PC 18:2_20:3

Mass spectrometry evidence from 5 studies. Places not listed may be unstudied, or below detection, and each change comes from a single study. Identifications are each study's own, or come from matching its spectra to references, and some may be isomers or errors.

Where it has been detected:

breast cancer cell lines (Homo sapiens) | 1 study
skin wound (Mus musculus) | 1 study
milk (Mus musculus) | 1 study
liver tumor (Mus musculus) | 1 study
backfat (Sus scrofa) | 1 study